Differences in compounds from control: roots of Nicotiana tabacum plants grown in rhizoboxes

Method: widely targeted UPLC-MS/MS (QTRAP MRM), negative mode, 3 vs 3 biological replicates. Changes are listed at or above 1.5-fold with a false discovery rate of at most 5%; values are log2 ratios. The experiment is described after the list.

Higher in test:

| molecule | log2 ratio | same direction in | q |
| --- | --- | --- | --- |
| Protocatechuic acid (tentative) | +5.0 | 3/3 | 0.0005 |
| cis-Aconitic acid | +2.9 | 3/3 | 3e-05 |
| Citric acid | +2.2 | 3/3 | 0.0006 |
| N-Caffeoylputrescine | +2.0 | 3/3 | 0.0001 |
| Phe-Val | +1.8 | 3/3 | 3e-05 |
| 2-Oxoglutaric acid | +1.7 | 3/3 | 0.0006 |
| 4-Hydroxybenzaldehyde | +1.2 | 3/3 | 0.009 |
| 3-Isopropylmalic acid (tentative) | +0.9 | 3/3 | 0.01 |
| gamma-Glu-Phe | +0.9 | 3/3 | 0.003 |
| UMP | +0.7 | 3/3 | 0.003 |
| 2-Isopropylmalic acid | +0.7 | 3/3 | 0.004 |

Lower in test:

| compound | log2 ratio | same direction in | q |
| --- | --- | --- | --- |
| Jasmonic acid | -2.1 | 3/3 | 0.0001 |
| Tryptophan | -1.9 | 3/3 | 0.0001 |
| Jasmonoylisoleucine | -1.0 | 3/3 | 0.001 |
| Ferulic acid 4-O-glucoside | -1.0 | 3/3 | 0.003 |
| Glucose (tentative) | -0.8 | 3/3 | 0.007 |
| Galactinol | -0.7 | 3/3 | 0.006 |
| Gluconic acid | -0.7 | 3/3 | 0.003 |
| MGMG 18:2 | -0.7 | 3/3 | 0.002 |
| N-Acetylglutamic acid | -0.7 | 3/3 | 0.02 |
| 1-O-Feruloyl-beta-D-glucose (tentative) | -0.6 | 3/3 | 0.04 |

The comparison: chemical plus organic fertilizer vs chemical fertilizer alone. Tobacco was grown in rhizoboxes with mineral NPK fertilizer alone, or with an organic fertilizer added. This comparison served as the organic-matter control in a study of an Aspergillus-amended bio-organic fertilizer against continuous-cropping obstacles. Washed roots were profiled by widely targeted LC-MS/MS.

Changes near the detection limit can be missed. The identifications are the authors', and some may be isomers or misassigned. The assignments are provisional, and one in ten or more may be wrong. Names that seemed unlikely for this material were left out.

Protocatechuic acid shows the largest rise by far. Citric, cis-aconitic and 2-oxoglutaric acids also increase, while jasmonic acid, jasmonoyl-isoleucine and tryptophan decrease.